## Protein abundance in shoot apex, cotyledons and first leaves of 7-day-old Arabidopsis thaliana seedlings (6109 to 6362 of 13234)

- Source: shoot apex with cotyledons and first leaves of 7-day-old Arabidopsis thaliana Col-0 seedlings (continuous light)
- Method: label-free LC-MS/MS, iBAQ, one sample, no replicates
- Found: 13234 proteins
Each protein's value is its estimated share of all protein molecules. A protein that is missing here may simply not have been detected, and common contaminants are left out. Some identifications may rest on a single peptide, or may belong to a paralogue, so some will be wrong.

gene	accession	description	amount (ppm)
PRIN2	Q9XIK0	Protein PLASTID REDOX INSENSITIVE 2, chloroplastic	6.6
ARAC4	Q38919	Rac-like GTP-binding protein ARAC4	6.6
At5g66810	AT5G66810	CTLH domain-containing protein	6.6
At1g67320	Q84WJ2	Probable DNA primase large subunit	6.6
BIO3-BIO1	B0F481	Bifunctional dethiobiotin synthetase/7,8-diamino-pelargonic acid aminotransferase, mitochondrial	6.6
RGLG4	Q9SAL0	E3 ubiquitin-protein ligase RGLG4	6.6
AUG3	Q0WQE7	AUGMIN subunit 3	6.6
CB5LP	O22704	Cytochrome B5-like protein	6.6
At1g05720	AT1G05720	Selenoprotein F	6.6
PUX11	Q9ZW74	Plant UBX domain-containing protein 11	6.6
At3g12300	AT3G12300	BUG22	6.6
RBOHD	Q9FIJ0	Respiratory burst oxidase homolog protein D	6.6
At3g23900	AT3G23900	RNA recognition motif (RRM)-containing protein	6.6
At1g30130	AT1G30130	At1g30130	6.6
CAMTA2	Q6NPP4	Calmodulin-binding transcription activator 2	6.6
At1g35220	AT1G35220	FAM91 carboxy-terminus protein	6.6
rsgA	Q4V399	Small ribosomal subunit biogenesis GTPase RsgA 1, mitochondrial	6.6
At2g33850	AT2G33850	(thale cress) hypothetical protein	6.6
HINT3	F4K1R2	Adenylylsulfatase HINT3	6.6
At2g36930	AT2G36930	Expressed protein	6.6
HVA22A	Q9S7V4	HVA22-like protein a	6.6
HSFA1B	O81821	Heat stress transcription factor A-1b	6.6
CAF1-7	Q9SKZ2	Probable CCR4-associated factor 1 homolog 7	6.6
NAT12	Q3E7D0	Nucleobase-ascorbate transporter 12	6.6
HAL3A	Q9SWE5	Phosphopantothenoylcysteine decarboxylase	6.5
ECA3	Q9SY55	Calcium-transporting ATPase 3, endoplasmic reticulum-type	6.5
RH30	Q8W4R3	DEAD-box ATP-dependent RNA helicase 30	6.5
At4g06599	Q8W3M6	Ubiquitin-like domain-containing CTD phosphatase	6.5
At5g14710	AT5G14710	(thale cress) hypothetical protein	6.5
SPHK2	F2Y4A3	Sphingosine kinase 2	6.5
MHK	P43294	Serine/threonine-protein kinase MHK	6.5
MAP70.4	Q9LQU7	Microtubule-associated protein 70-4	6.5
TAR2	Q94A02	Tryptophan aminotransferase-related protein 2	6.5
RH16	Q9SW44	DEAD-box ATP-dependent RNA helicase 16	6.5
At2g40430	O22892	Ribosome biogenesis protein NOP53	6.5
RPP13L4	Q38834	Disease resistance RPP13-like protein 4	6.5
OFUT1	Q8W486	O-fucosyltransferase 1	6.5
AAP1	Q42400	Amino acid permease 1	6.5
At4g12230	AT4G12230	Maspardin	6.5
RNL	Q0WL81	tRNA ligase 1	6.5
TOM2AH1	Q9SVU4	Tetraspanin-20	6.5
SYP43	Q9SUJ1	Syntaxin-43	6.5
SRT2	Q94AQ6	NAD-dependent protein deacylase SRT2	6.5
PAPS1	Q9LMT2	Nuclear poly(A) polymerase 1	6.5
At5g59460	AT5G59460	Scarecrow-like transcription factor 11 (SCL11)	6.5
UGT73C5	Q9ZQ94	UDP-glycosyltransferase 73C5	6.5
At1g48650	F4HYJ7	DExH-box ATP-dependent RNA helicase DExH3	6.5
HIPP26	Q9SZN7	Heavy metal-associated isoprenylated plant protein 26	6.5
ADT3	Q9ZUY3	Arogenate dehydratase 3, chloroplastic	6.5
ACA10	Q9SZR1	Calcium-transporting ATPase 10, plasma membrane-type	6.5
At1g79540	Q9SAJ5	Pentatricopeptide repeat-containing protein At1g79540	6.5
UBP26	Q9SCJ9	Ubiquitin carboxyl-terminal hydrolase 26	6.5
At5g60590	AT5G60590	Threonylcarbamoyl-AMP synthase	6.5
BIG2	Q9LZX8	Brefeldin A-inhibited guanine nucleotide-exchange protein 2	6.5
MOS1	Q9SB63	Protein MODIFIER OF SNC1 1	6.4
SAC3A	F4IUY8	SAC3 family protein A	6.4
APUM6	Q9C5E7	Pumilio homolog 6, chloroplastic	6.4
SYP52	Q94KK7	Syntaxin-52	6.4
UBC23	Q9ZVX1	Probable ubiquitin-conjugating enzyme E2 23	6.4
At4g15640	AT4G15640	Adenylyl cyclase	6.4
At1g01970	Q9LPC4	Pentatricopeptide repeat-containing protein At1g01970	6.4
At4g24160	O22975	1-acylglycerol-3-phosphate O-acyltransferase	6.4
TBL37	O22960	Protein trichome birefringence-like 37	6.4
HXK3	Q9LPS1	Hexokinase-3	6.4
MBD1	Q5XEN5	Methyl-CpG-binding domain-containing protein 1	6.4
ATG18F	Q9FH32	Autophagy-related protein 18f	6.4
AT1G28530	AT1G28530		6.4
MAMYB	Q9ASQ2	Transcription factor MAMYB	6.4
At4g27020	AT4G27020	AT4g27020/F10M23_360	6.4
At2g24440	AT2G24440	(thale cress) hypothetical protein	6.4
At2g46220	AT2G46220	NTF2-like domain-containing protein	6.4
At4g15420	AT4G15420	Ubiquitin fusion degradation UFD1 family protein	6.4
FCLY	P57681	Farnesylcysteine lyase	6.4
At5g59500	AT5G59500	Uncharacterized protein At5g59500	6.4
MBF1A	Q9SJI8	Multiprotein-bridging factor 1a	6.4
TOL6	O80910	TOM1-like protein 6	6.4
At1g06200	AT1G06200	Peptidase S24/S26A/S26B/S26C family protein	6.4
At3g17340	AT3G17340	ARM repeat superfamily protein	6.4
VPS35A	Q7X659	Vacuolar protein sorting-associated protein 35A	6.4
At5g55860	Q9LVQ4	WEB family protein At5g55860	6.4
TIM14-2	Q9SF33	Mitochondrial import inner membrane translocase subunit TIM14-2	6.4
RIBF2	Q8VZR0	FAD synthetase 2, chloroplastic	6.4
RABF2A	P31582	Ras-related protein RABF2a	6.4
At4g07950	AT4G07950	DNA-directed RNA polymerase subunit	6.4
CALS3	Q9LXT9	Callose synthase 3	6.4
At4g01330	AT4G01330	non-specific serine/threonine protein kinase	6.4
POLIB	Q84ND9	DNA polymerase I B, chloroplastic/mitochondrial	6.4
MCU2	Q8VYR0	Calcium uniporter protein 2, mitochondrial	6.4
KINB1	Q84VQ1	SNF1-related protein kinase regulatory subunit beta-1	6.4
GRXC3	Q9FVX1	Glutaredoxin-C3	6.3
ADK	Q9ZUU1	Adenylate kinase 1, chloroplastic	6.3
At3g18900	AT3G18900	Ternary complex factor MIP1 leucine-zipper protein	6.3
CYP57	Q6Q152	Peptidyl-prolyl cis-trans isomerase CYP57	6.3
At4g32960	AT4G32960	BRISC and BRCA1-A complex member 1	6.3
CYP71B20	Q9LTM3	Cytochrome P450 71B20	6.3
PDP2	Q9SF36	PWWP domain-containing protein 2	6.3
SIA1	Q8VZJ0	Sialyltransferase-like protein 1	6.3
APT2	Q42563	Adenine phosphoribosyltransferase 2	6.3
At2g45260	AT2G45260	Myosin-4 protein (DUF641)	6.3
LRR1	Q9FPJ5	Leucine-rich repeat protein 1	6.3
RLF	Q9LXD1	Cytochrome b5 domain-containing protein RLF	6.3
At3g12760	AT3G12760	Defective in cullin neddylation protein	6.3
TOPP6	P48486	Serine/threonine-protein phosphatase PP1 isozyme 6	6.3
At1g73460	AT1G73460	Uncharacterized protein At1g73460	6.3
IYO	Q8GYU3	Transcriptional elongation regulator MINIYO	6.3
At1g68070	AT1G68070	RING-type E3 ubiquitin transferase	6.3
At1g13190	AT1G13190	F3F19.21 protein	6.3
At2g21640	AT2G21640	Marker for oxidative stress response protein	6.3
TBL24	Q8H1R3	Protein trichome birefringence-like 24	6.3
At3g62140	AT3G62140	FAM192A/Fyv6 N-terminal domain-containing protein	6.3
AT5G63060	AT5G63060		6.3
At1g17200	Q8VZQ3	CASP-like protein 2A1	6.3
CID7	O64843	Polyadenylate-binding protein-interacting protein 7	6.3
At5g10910	AT5G10910	MraW methylase family protein	6.3
At4g25870	AT4G25870	At4g25870	6.3
At1g53800	AT1G53800	Muscle M-line assembly protein	6.3
At4g09340	AT4G09340	Uncharacterized protein AT4g09340	6.3
NFYB3	O23310	Nuclear transcription factor Y subunit B-3	6.3
PIN4	Q8RWZ6	Auxin efflux carrier component 4	6.3
At4g13710	Q944R1	Probable pectate lyase 15	6.3
At5g27670	Q94F49	Probable histone H2A.5	6.3
GK-2	Q9M682	Guanylate kinase 2	6.3
PEX6	Q8RY16	Peroxisomal ATPase PEX6	6.3
At4g30900	AT4G30900	Endonuclease/exonuclease/phosphatase domain-containing protein	6.3
At5g11840	AT5G11840	YCF36, putative (DUF1230)	6.3
CID4	Q94AM9	Polyadenylate-binding protein-interacting protein 4	6.3
At1g16960	AT1G16960	DC-UbP/UBTD2 N-terminal domain-containing protein	6.3
At5g62650	AT5G62650	Tic22-like family protein	6.3
At1g26170	AT1G26170	ARM repeat superfamily protein	6.3
TCP5	Q9FME3	Transcription factor TCP5	6.2
GPDHC1	O22216	Glycerol-3-phosphate dehydrogenase [NAD(+)] GPDHC1, cytosolic	6.2
At3g50560	AT3G50560	AT3g50560/T20E23_160	6.2
CCZ1B	C0Z274	Vacuolar fusion protein CCZ1 homolog B	6.2
AT5G05480	AT5G05480		6.2
SQE3	Q8VYH2	Squalene epoxidase 3	6.2
At3g51980	AT3G51980	Nucleotide exchange factor Fes1 domain-containing protein	6.2
NRPE5A	Q9M1J2	DNA-directed RNA polymerase V subunit 5A	6.2
At1g72500	AT1G72500	Inter alpha-trypsin inhibitor, heavy chain-like protein	6.2
UGT85A5	Q9LMF0	UDP-glycosyltransferase 85A5	6.2
MED8	Q4V3C1	Mediator of RNA polymerase II transcription subunit 8	6.2
At5g49220	AT5G49220	(thale cress) hypothetical protein	6.2
FK	Q9LDR4	Delta(14)-sterol reductase	6.2
At1g71180	Q949M8	Probable 3-hydroxyisobutyrate dehydrogenase-like 3, mitochondrial	6.2
At5g08400	AT5G08400	Uncharacterized protein	6.2
At5g02590	AT5G02590	Tetratricopeptide repeat (TPR)-like superfamily protein	6.2
NUP50B	Q9LW88	Nuclear pore complex protein NUP50B	6.2
At1g48090	AT1G48090	Calcium-dependent lipid-binding family protein	6.2
NLE1	Q9FLX9	Notchless protein homolog	6.2
At5g19230	Q8GUL8	Uncharacterized GPI-anchored protein At5g19230	6.2
ARS1	Q9M8S7	Protein ABA AND ROS SENSITIVE 1	6.2
GONST3	Q9S845	GDP-mannose transporter GONST3	6.2
At3g52640/At3g52650	Q8GUM5	Nicastrin	6.2
PCMP-H57	Q9LUL5	Pentatricopeptide repeat-containing protein At3g14330	6.2
At1g11905	AT1G11905	Endoplasmic reticulum transmembrane protein	6.2
OBE4	Q84TI3	Protein OBERON 4	6.2
PROT2	P92962	Proline transporter 2	6.2
SCPL9	O64811	Serine carboxypeptidase-like 9	6.2
DCAF1	Q9M086	DDB1- and CUL4-associated factor homolog 1	6.2
At3g15710	AT3G15710	signal peptidase I	6.2
4CL2	Q9S725	4-coumarate--CoA ligase 2	6.2
SCPL11	Q2V465	Serine carboxypeptidase-like 11	6.2
LACS3	Q9C7W4	Long chain acyl-CoA synthetase 3	6.2
NSRA	A1A6K6	Nuclear speckle RNA-binding protein A	6.2
At3g03340	AT3G03340	Uncharacterized protein At3g03340	6.1
HPTG1	Q94F27	Hydroxyproline O-galactosyltransferase HPGT1	6.1
MEE23	O64743	Monolignol oxidoreductase AtBBE-like 15	6.1
PRA1F2	Q9C889	PRA1 family protein F2	6.1
TPS8	Q0WUI9	Probable alpha,alpha-trehalose-phosphate synthase [UDP-forming] 8	6.1
MBD6	Q9LTJ1	Methyl-CpG-binding domain-containing protein 6	6.1
PHOX3	F4K487	Protein PHOX3	6.1
MAN6	Q9LZV3	Mannan endo-1,4-beta-mannosidase 6	6.1
CBL3	Q8LEM7	Calcineurin B-like protein 3	6.1
At1g25420	AT1G25420	Uncharacterized protein At1g25420	6.1
CNX3	Q39056	Cyclic pyranopterin monophosphate synthase, mitochondrial	6.1
At5g62210	AT5G62210	Embryo-specific protein 3	6.1
CSK	F4HVG8	Chloroplast sensor kinase, chloroplastic	6.1
At1g22960	P0C7Q9	Pentatricopeptide repeat-containing protein At1g22960, mitochondrial	6.1
At2g26680	AT2G26680	Expressed protein	6.1
At3g15590	Q9LRP6	Pentatricopeptide repeat-containing protein At3g15590, mitochondrial	6.1
GTS1	Q944S2	WD repeat-containing protein GTS1	6.1
At3g11320	Q5XF09	Probable sugar phosphate/phosphate translocator At3g11320	6.1
SWI3A	Q8W475	SWI/SNF complex subunit SWI3A	6.1
ATTI2	O22866	Defensin-like protein 193	6.1
At4g04320	AT4G04320	Malonyl-CoA decarboxylase family protein	6.1
PCMP-H28	A8MQA3	Pentatricopeptide repeat-containing protein At4g21065	6.1
At5g27410	Q9ASR4	Branched-chain-amino-acid aminotransferase-like protein 2	6.1
At5g42250	Q9FH04	Alcohol dehydrogenase-like 7	6.1
NADKC	Q0WUY1	Calmodulin calcium-dependent NAD kinase	6.1
DI19-1	Q39083	Protein DEHYDRATION-INDUCED 19	6.1
At5g56850	AT5G56850	Uncharacterized protein	6.1
At1g11240	AT1G11240	Ribosomal RNA-processing protein 17	6.1
GAPCP2	Q5E924	Glyceraldehyde-3-phosphate dehydrogenase GAPCP2, chloroplastic	6.1
At5g60030	AT5G60030	Uncharacterized protein	6.1
At3g04710	AT3G04710	(thale cress) hypothetical protein	6.1
SBT4.1	F4IG09	Subtilisin-like protease SBT4.1	6.1
At1g33470	AT1G33470	RNA-binding (RRM/RBD/RNP motifs) family protein	6.1
At3g02420	AT3G02420	AT3g02420/F16B3_5	6.1
At5g58480	Q9FGH4	Glucan endo-1,3-beta-glucosidase 9	6.1
At5g63000	AT5G63000	Complex I assembly factor TIMMDC1, mitochondrial	6.1
PCN	Q8RXU6	WD repeat-containing protein PCN	6.1
BSK8	Q9FHD7	Serine/threonine-protein kinase BSK8	6.1
PPD7	F4J7A7	PsbP domain-containing protein 7, chloroplastic	6.1
AAO1	Q7G193	Indole-3-acetaldehyde oxidase	6.1
IQM3	Q9LFA4	IQ domain-containing protein IQM3	6.1
At5g01950	AT5G01950	non-specific serine/threonine protein kinase	6.1
RPL35AD	P51422	Large ribosomal subunit protein eL33x	6
At5g53540	AT5G53540	AAA+ ATPase domain-containing protein	6
COPT1	Q39065	Copper transporter 1	6
At1g27900	Q93Y16	Probable pre-mRNA-splicing factor ATP-dependent RNA helicase DEAH4	6
CXIP4	Q84Y18	CAX-interacting protein 4	6
At1g22060	AT1G22060	Sporulation-specific protein	6
At1g61100	AT1G61100	Disease resistance protein (TIR class)	6
FATB	Q9SJE2	Palmitoyl-acyl carrier protein thioesterase, chloroplastic	6
KCS3	Q9LQP8	3-ketoacyl-CoA synthase 3	6
At2g34740	O64583	Probable protein phosphatase 2C 28	6
At3g09800	Q84LG4	Coatomer subunit zeta-2	6
HCC2	Q8LAL0	Protein SCO1 homolog 2, mitochondrial	6
ABCC2	Q42093	ABC transporter C family member 2	6
WIN2	Q8RXV3	Probable protein phosphatase 2C 59	6
At1g52540	AT1G52540	non-specific serine/threonine protein kinase	6
CYP71B11	P58049	Cytochrome P450 71B11	6
TET3	Q9M1E7	Tetraspanin-3	6
At3g27390	Q8GUM4	Uncharacterized membrane protein At3g27390	6
CYP714A1	Q93Z79	Cytochrome P450 714A1	6
SDH4	Q941A0	Succinate dehydrogenase subunit 4, mitochondrial	6
At1g03440	AT1G03440	Leucine-rich repeat (LRR) family protein	6
CUV	F4K2E9	Pre-mRNA-splicing factor ATP-dependent RNA helicase DEAH7	6
At2g23890	AT2G23890	Uncharacterized protein At2g23890	6
At4g31560	AT4G31560	HCF153	6
GCP3	Q9FG37	Gamma-tubulin complex component 3	6
BSH	P93045	Chromatin structure-remodeling complex protein BSH	6
TRZ3	Q8VYS2	tRNase Z TRZ3, mitochondrial	6
At2g44710	AT2G44710	RNA-binding (RRM/RBD/RNP motifs) family protein	6
At3g13224	AT3G13224	Uncharacterized protein At3g13224	6
ABC1K7	B9DGY1	Protein ACTIVITY OF BC1 COMPLEX KINASE 7, chloroplastic	6
IPS2	Q38862	Inositol-3-phosphate synthase isozyme 2	6
RBL15	Q8LB17	Rhomboid-like protein 15	6
At1g20430	AT1G20430	Uncharacterized protein	6
C/VIF1	F4HWQ8	Cell wall / vacuolar inhibitor of fructosidase 1	6
At1g15480	Q9XI21	Pentatricopeptide repeat-containing protein At1g15480, mitochondrial	6
PP2C42	Q0V7V2	Probable protein phosphatase 2C 42	5.9
HIPP25	O49613	Heavy metal-associated isoprenylated plant protein 25	5.9
At1g74530	AT1G74530	At1g74530	5.9
At4g01560	AT4G01560	MEE49	5.9
NUP214	F4I1T7	Nuclear pore complex protein NUP214	5.9
At2g16630	AT2G16630	Uncharacterized protein At2g16630	5.9
At2g03430	AT2G03430	Putative ankyrin	5.9
RUP2	Q9FFA7	WD repeat-containing protein RUP2	5.9
At4g18372	AT4G18372	Small nuclear ribonucleoprotein family protein	5.9
DIM1A	O22268	Ribosomal RNA small subunit methyltransferase	5.9
At2g48020	P93051	Sugar transporter ERD6-like 7	5.9
GOS12	O22151	Golgi SNAP receptor complex member 1-2	5.9
AT3G48770	AT3G48770		5.9
UMK1	Q8VY84	Probable UMP-CMP kinase 1	5.9